**Hexose 6-phosphate**

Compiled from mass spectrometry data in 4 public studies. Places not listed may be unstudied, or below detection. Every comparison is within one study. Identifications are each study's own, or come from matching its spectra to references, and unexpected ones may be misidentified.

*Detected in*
- HCT116 cells (Homo sapiens) — 1 study
- intestinal contents (Mus musculus) — 1 study
- liver (Mus musculus) — 1 study
- subcutaneous adipose tissue (Mus musculus) — 1 study